Title: PE 40:1

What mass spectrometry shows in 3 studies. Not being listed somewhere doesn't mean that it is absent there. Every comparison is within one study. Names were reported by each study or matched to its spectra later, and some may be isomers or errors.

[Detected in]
- foreskin fibroblasts (Homo sapiens)  1 study
- breast milk (Homo sapiens)  1 study
- esophageal squamous cell carcinoma cells (Homo sapiens)  1 study